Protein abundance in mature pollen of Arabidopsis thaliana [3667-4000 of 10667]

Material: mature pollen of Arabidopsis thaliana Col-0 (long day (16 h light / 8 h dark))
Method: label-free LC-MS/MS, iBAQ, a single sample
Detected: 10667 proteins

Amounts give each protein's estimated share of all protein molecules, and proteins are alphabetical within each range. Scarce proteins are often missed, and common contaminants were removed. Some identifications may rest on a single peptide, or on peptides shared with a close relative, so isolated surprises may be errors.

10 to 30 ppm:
gene,protein
ABCC5,ABC transporter C family member 5
ABCG9,ABC transporter G family member 9
ABH1,Nuclear cap-binding protein subunit 1
AGAL3,Alpha-galactosidase 3
AGD4,ADP-ribosylation factor GTPase-activating protein AGD4
AGD9,Probable ADP-ribosylation factor GTPase-activating protein AGD9
AGO1,Protein argonaute 1
AGT3,"Alanine--glyoxylate aminotransferase 2 homolog 2, mitochondrial"
AHL13,AT-hook motif nuclear-localized protein 13
AIG2LD,AIG2-like protein D
ALA1,Phospholipid-transporting ATPase 1
ALA2,Phospholipid-transporting ATPase 2
ALDH11A3,NADP-dependent glyceraldehyde-3-phosphate dehydrogenase
AP3M,AP-3 complex subunit mu
APC1,Calcium-dependent mitochondrial ATP-magnesium/phosphate carrier protein 1
ARL8B,ADP-ribosylation factor-like protein 8b
ARP3,Actin-related protein 3
ASPG1,Protein ASPARTIC PROTEASE IN GUARD CELL 1
At1g02160,CHCH domain-containing protein
At1g04090,Hypothetical protein At1g04090
At1g04900,Protein arginine methyltransferase NDUFAF7
At1g06050,Protein ENHANCED DISEASE RESISTANCE 2 C-terminal domain-containing protein
At1g06990,GDSL esterase/lipase At1g06990
At1g07330,Dentin sialophosphoprotein
At1g07360,Zinc finger CCCH domain-containing protein 4
At1g08220,AT1G08220-like protein
At1g10280,At1g10280
At1g11480,Eukaryotic translation initiation factor-like protein
At1g14210,Uncharacterized protein
At1g15370,Coatomer subunit zeta
At1g15860,Defective in cullin neddylation protein
At1g16700,"NADH dehydrogenase [ubiquinone] iron-sulfur protein 8-B, mitochondrial"
At1g21900,Transmembrane emp24 domain-containing protein p24delta5
At1g22280,Probable protein phosphatase 2C 9
At1g24480,Methyltransferase type 11 domain-containing protein
AT1G27540,
At1g27752,Ubiquitin system component Cue protein
At1g28510,(thale cress) hypothetical protein
At1g29840,Alpha/beta-Hydrolases superfamily protein
At1g33040,Nascent polypeptide-associated complex subunit alpha-like protein 5
At1g43910,AAA-ATPase At1g43910
At1g45150,"Alpha-1,6-mannosyl-glycoprotein 2-beta-N-acetylglucosaminyltransferase"
At1g50140,P-loop containing nucleoside triphosphate hydrolases superfamily protein
At1g51560,CREG-like beta-barrel domain-containing protein
At1g51770,"Core-2/I-branching beta-1,6-N-acetylglucosaminyltransferase family protein"
At1g55760,BTB/POZ domain-containing protein At1g55760
At1g61730,Probable transcription factor At1g61730
At1g64330,At1g64330
At1g66510,AAR2 protein family
At1g68300,(thale cress) hypothetical protein
At1g71480,Nuclear transport factor 2 (NTF2) family protein
At1g75220,Sugar transporter ERD6-like 6
At1g75510,At1g75700
At1g78460,(thale cress) hypothetical protein
AT1G79070,
At1g80700,F23A5.5
At2g01220,Uncharacterized protein At2g01220
At2g03230,GCK domain-containing protein
At2g05260,(thale cress) hypothetical protein
At2g14110,Haloacid dehalogenase-like hydrolase (HAD) superfamily protein
At2g17033,Pentatricopeptide repeat-containing protein At2g17033
At2g17340,Damage-control phosphatase At2g17340
At2g19530,Transmembrane protein
At2g20320,UDENN domain-containing protein
At2g20390,Cytochrome oxidase complex assembly protein
At2g20690,Riboflavin synthase
At2g23945,Eukaryotic aspartyl protease family protein
At2g24320,Alpha/beta-Hydrolases superfamily protein
At2g25620,Probable protein phosphatase 2C 22
AT2G30000,
At2g30710,Expressed protein
At2g31800,Protein kinase domain-containing protein
At2g33630,3-beta hydroxysteroid dehydrogenase/isomerase domain-containing protein
At2g34090,MEE18
At2g35820,Uncharacterized protein At2g35820
At2g35900,Mal d 1-associated protein
At2g37680,Glucose-induced degradation-like protein
At2g39500,Transmembrane protein
At2g39805,Protein YIP
At2g43240,CMP-sialic acid transporter 2
At2g43490,Ypt/Rab-GAP domain of gyp1p superfamily protein
At2g44640,Expressed protein
At2g46560,Uncharacterized protein At2g46560
At2g46900,AT2G46900 protein
At3g01620,"Beta-1,4-N-acetylglucosaminyltransferase family protein"
At3g04710,(thale cress) hypothetical protein
At3g04950,SEC-C motif protein
At3g05850,(thale cress) hypothetical protein
AT3G07120,
At3g07440,Uncharacterized protein
AT3G07720,
AT3G07750,
At3g08780,AT3g08780/F17O14_25
At3g12130,Zinc finger CCCH domain-containing protein 36
At3g15610,Serine-threonine kinase receptor-associated protein
AT3G15690,
At3g20800,Cell differentiation protein RCD1 homolog
At3g23310,non-specific serine/threonine protein kinase
At3g24315,Sec20 C-terminal domain-containing protein
AT3G24715,
At3g28670,At3g28670
At3g29170,(thale cress) hypothetical protein
AT3G43120,
At3g45090,P-loop NTPase domain-containing protein LPA1 homolog 2
At3g45770,"Enoyl-[acyl-carrier-protein] reductase, mitochondrial"
At3g47630,"Phosphatidate cytidylyltransferase, mitochondrial"
At3g51090,Coiled-coil 90B-like protein (DUF1640)
At3g51580,(thale cress) hypothetical protein
At3g52390,At3g52390
At3g52570,AT3g52570/F22O6_50
At3g53100,GDSL esterase/lipase At3g53100
At3g56130,Lipoyl-binding domain-containing protein
At3g57050,"Cystathionine beta-lyase, chloroplastic"
At3g61260,Uncharacterized protein At3g61260
At3g62400,Cytochrome c oxidase subunit 5C-2
At3g63000,NPL4-like protein 1
At4g08240,At4g08240
At4g09340,Uncharacterized protein AT4g09340
At4g12790,GPN-loop GTPase 3
At4g13720,Inosine triphosphate pyrophosphatase
At4g13730,Ypt/Rab-GAP domain of gyp1p superfamily protein
At4g14145,At4g14145
At4g16510,YbaK/aminoacyl-tRNA synthetase-associated domain-containing protein
AT4G25150,
At4g26550,Vesicle transport protein
At4g27720,Molybdate-anion transporter
At4g30500,Uncharacterized protein AT4g30500
At4g33100,Uncharacterized protein At4g33100
At4g33360,Uncharacterized protein At4g33360
At4g34380,Uncharacterized protein
At4g37210,Tetratricopeptide SHNi-TPR domain-containing protein
At4g37420,Glycosyltransferase family 92 protein
AT4G39960,
At5g02570,Histone H2B.9
AT5G08450,
At5g10950,Tudor/PWWP/MBT superfamily protein
At5g16060,COX assembly mitochondrial protein
At5g16930,AAA+ ATPase domain-containing protein
At5g17190,Endoplasmic reticulum transmembrane protein
AT5G23200,
At5g24460,Uncharacterized protein
At5g26150,RING-type E3 ubiquitin transferase
At5g28288,Putative defensin-like protein 101
At5g37590,Tetratricopeptide repeat (TPR)-like superfamily protein
AT5G40720,
At5g42470,BRISC and BRCA1-A complex member 2
At5g42660,TOD1/MUCI70 glycosyltransferase-like domain-containing protein
At5g42770,(thale cress) hypothetical protein
AT5G51150,
At5g53090,NAD(P)-binding Rossmann-fold superfamily protein
AT5G54940,
At5g55640,(thale cress) hypothetical protein
At5g55950,Nucleotide-sugar uncharacterized transporter 2
At5g57270,"Core-2/I-branching beta-1,6-N-acetylglucosaminyltransferase family protein"
At5g58100,Transmembrane protein
At5g58880,LRR protein
At5g58990,28S ribosomal S34 protein
At5g60510,Dehydrodolichyl diphosphate synthase 8
At5g61310,Probable cytochrome c oxidase subunit 5C-3
At5g63260,Zinc finger CCCH domain-containing protein 67
At5g66290,BLOC-1-related complex subunit 5
ATEXO70E1,
ATG8H,Autophagy-related protein 8h
ATTI4,Defensin-like protein 196
AVT1J,Amino acid transporter AVT1J
AXL1,NEDD8-activating enzyme E1 regulatory subunit AXL
BETAC-AD,Beta-adaptin-like protein C
BGLU13,Beta-glucosidase 13
BGLU15,Beta-glucosidase 15
BIG,Auxin transport protein BIG
BIG1,Brefeldin A-inhibited guanine nucleotide-exchange protein 1
BRR2C,DExH-box ATP-dependent RNA helicase DExH14
BT1,"Adenine nucleotide transporter BT1, chloroplastic/mitochondrial"
BZIP34,Basic leucine zipper 34
CALS12,Callose synthase 12
CATHB2,Cathepsin B-like protease 2
CDC25,Dual specificity phosphatase Cdc25
CHX16,Cation/H(+) antiporter 16
CLPP4,"ATP-dependent Clp protease proteolytic subunit 4, chloroplastic"
CP29B,"RNA-binding protein CP29B, chloroplastic"
CSLC6,Probable xyloglucan glycosyltransferase 6
CSN6B,COP9 signalosome complex subunit 6b
CYCLASE1,Cyclase-like protein 1
DER1,Derlin-1
DER2.2,Derlin-2.2
DUF2,DUF724 domain-containing protein 2
DWA2,WD repeat-containing protein DWA2
EDR2,Protein ENHANCED DISEASE RESISTANCE 2
EIF4B3,Eukaryotic translation initiation factor 4B3
EMB2768,"Tyrosine--tRNA ligase, chloroplastic/mitochondrial"
ENDO4,Endonuclease 4
ENT7,Equilibrative nucleotide transporter 7
ERABP1,Auxin-binding protein 1
EXPA4,Expansin-A4
FAD3,"Acyl-lipid omega-3 desaturase (cytochrome b5), endoplasmic reticulum"
FBA1,"Fructose-bisphosphate aldolase 1, chloroplastic"
FOLB1,Dihydroneopterin aldolase 1
FZL,"Probable transmembrane GTPase FZO-like, chloroplastic"
GATA,"Glutamyl-tRNA(Gln) amidotransferase subunit A, chloroplastic/mitochondrial"
GDPD6,Glycerophosphodiester phosphodiesterase GDPD6
GID1B,Gibberellin receptor GID1B
GLCNAC1PUT2,UDP-N-acetylglucosamine diphosphorylase 2
GONST3,GDP-mannose transporter GONST3
GPT,
GPX3,"Probable glutathione peroxidase 3, mitochondrial"
GRIK2,Serine/threonine-protein kinase GRIK2
GRP16,Tapetal oleosin GRP-16
GSTU26,Glutathione S-transferase U26
GT19,Probable xyloglucan galactosyltransferase GT19
GT6,Glycosyltransferase 6
GWD3,"Phosphoglucan, water dikinase, chloroplastic"
HEMB1,"Delta-aminolevulinic acid dehydratase 1, chloroplastic"
HHP4,Heptahelical transmembrane protein 4
HISN8,"Histidinol dehydrogenase, chloroplastic"
HP30-1,Chloroplastic import inner membrane translocase subunit HP30-1
HPAT3,Hydroxyproline O-arabinosyltransferase 3
IMDH2,"3-isopropylmalate dehydrogenase 2, chloroplastic"
IMPDH,Inosine-5'-monophosphate dehydrogenase 1
IPK2a,Inositol polyphosphate multikinase alpha
IPUT1,Inositol phosphorylceramide glucuronosyltransferase 1
IRE,Probable serine/threonine protein kinase IRE
JMJ30,Lysine-specific demethylase JMJ30
KIN1,Stress-induced protein KIN1
KIN14O,Kinesin-like protein KIN-14O
KMS2,Vacuole membrane protein KMS2
LARP1C,La-related protein 1C
LPAT1,"1-acyl-sn-glycerol-3-phosphate acyltransferase LPAT1, chloroplastic"
LPEAT1,Lysophospholipid acyltransferase LPEAT1
LPXC5,
LSG1-1,GTPase LSG1-1
LSMT-L,"[Fructose-bisphosphate aldolase]-lysine N-methyltransferase, chloroplastic"
MBS2,Protein METHYLENE BLUE SENSITIVITY 2
MIOX2,Inositol oxygenase 2
MSI4,WD-40 repeat-containing protein MSI4
MUB1,Membrane-anchored ubiquitin-fold protein 1
NAA20,N-terminal acetyltransferase B complex catalytic subunit NAA20
NBR1,Protein NBR1 homolog
NDT2,"Nicotinamide adenine dinucleotide transporter 2, mitochondrial"
NFYC9,Nuclear transcription factor Y subunit C-9
NIC1,Nicotinamidase 1
NPF7.1,Protein NRT1/ PTR FAMILY 7.1
NRPB2,DNA-directed RNA polymerase II subunit 2
NRPB6A,"DNA-directed RNA polymerases II, IV and V subunit 6A"
NRPB9A,"DNA-directed RNA polymerases II, IV and V subunit 9A"
NUDT14,"Nudix hydrolase 14, chloroplastic"
OFUT16,O-fucosyltransferase 16
OFUT19,O-fucosyltransferase 19
OFUT2,O-fucosyltransferase 2
OPR2,12-oxophytodienoate reductase 2
ORP3A,Oxysterol-binding protein-related protein 3A
OVA6,"Proline--tRNA ligase, chloroplastic/mitochondrial"
PAD2,Proteasome subunit alpha type-7-B
PAHX,Phytanoyl-CoA dioxygenase
PAO2,Polyamine oxidase 2
PCO4,Plant cysteine oxidase 4
PDC2,Pyruvate decarboxylase 2
PEL1,Protein PELOTA 1
PERK1,Proline-rich receptor-like protein kinase PERK1
PERK5,Proline-rich receptor-like protein kinase PERK5
PFD5,Prefoldin subunit 5
PHOX3,Protein PHOX3
PLDDELTA,Phospholipase D delta
PLDGAMMA1,Phospholipase D gamma 1
PLT5,Polyol transporter 5
POT7,Potassium transporter 7
PP2B11,F-box protein PP2-B11
PP7,Serine/threonine-protein phosphatase 7
PRK5,Pollen receptor-like kinase 5
PRL1,Protein pleiotropic regulatory locus 1
PRMT11,Protein arginine N-methyltransferase 1.1
PRMT14,Probable histone-arginine methyltransferase 1.4
PRXIIC,Peroxiredoxin-2C
PTC52,"Protochlorophyllide-dependent translocon component 52, chloroplastic"
QCT,Glutaminyl-peptide cyclotransferase
QQT2,GPN-loop GTPase QQT2
QS,"Quinolinate synthase, chloroplastic"
RABF2B,Ras-related protein RABF2b
RBG5,"Glycine-rich RNA-binding protein 5, mitochondrial"
RFK1,Probable LRR receptor-like serine/threonine-protein kinase At1g29720
RIBA2,"Monofunctional riboflavin biosynthesis protein RIBA 2, chloroplastic"
RIC6,CRIB domain-containing protein RIC6
RPL27AC,Large ribosomal subunit protein uL15x
rps14,Small ribosomal subunit protein uS14c
RPS15D,Small ribosomal subunit protein uS19x
RPS19B,Small ribosomal subunit protein eS19y
SAC8,Phosphoinositide phosphatase SAC8
SBE2.2,"1,4-alpha-glucan-branching enzyme 2-2, chloroplastic/amyloplastic"
SBT3.12,Subtilisin-like protease SBT3.12
SBT4.13,Subtilisin-like protease SBT4.13
SCAMP1,Secretory carrier-associated membrane protein 1
SCD1,DENN domain and WD repeat-containing protein SCD1
SCYL2B,SCY1-like protein 2 B
SFH12,Phosphatidylinositol/phosphatidylcholine transfer protein SFH12
SIA1,Sialyltransferase-like protein 1
SPPL1,Signal peptide peptidase-like 1
SPPL3,Signal peptide peptidase-like 3
SPS4,Sucrose-phosphate synthase 4
SRT2,NAD-dependent protein deacylase SRT2
STR2,Thiosulfate/3-mercaptopyruvate sulfurtransferase 2
SWEETIE,Protein SWEETIE
SYP81,Syntaxin-81
TBL5,Protein trichome birefringence-like 5
TFB2,General transcription and DNA repair factor IIH subunit TFB2
TFCD,Tubulin-folding cofactor D
TFIIB1,Transcription initiation factor IIB-1
TGD5,"Protein TRIGALACTOSYLDIACYLGLYCEROL 5, chloroplastic"
THY-1,Bifunctional dihydrofolate reductase-thymidylate synthase 1
THY-2,Bifunctional dihydrofolate reductase-thymidylate synthase 2
TIC40,"Protein TIC 40, chloroplastic"
TOC120,"Translocase of chloroplast 120, chloroplastic"
TOM20-4,Mitochondrial import receptor subunit TOM20-4
TOM6,Mitochondrial import receptor subunit TOM6 homolog
TPK1,Thiamine pyrophosphokinase 1
TPR1,
TPR2,
TRPA1,Tryptophan synthase alpha chain
TSB1,"Tryptophan synthase beta chain 1, chloroplastic"
UBA2C,UBP1-associated protein 2C
UBC28,Ubiquitin-conjugating enzyme E2 28
UBC6,Ubiquitin-conjugating enzyme E2 6
UBL5,Ubiquitin-like protein 5
UBP24,Ubiquitin carboxyl-terminal hydrolase 24
UKL1,"Uridine/cytidine kinase UKL1, chloroplastic"
UPP,"Uracil phosphoribosyltransferase, chloroplastic"
UXS6,UDP-glucuronic acid decarboxylase 6
VPS20.1,Vacuolar protein sorting-associated protein 20 homolog 1
VPS26A,Vacuolar protein sorting-associated protein 26A
VPS33,Vacuolar protein-sorting-associated protein 33 homolog
WDR26,WD repeat-containing protein 26 homolog
XPO1,Protein EXPORTIN 1A
YBEY,"Endoribonuclease YBEY, chloroplastic"
ZEU1,Thymidylate kinase
ZIP4,"Zinc transporter 4, chloroplastic"
ZW10,Centromere/kinetochore protein zw10 homolog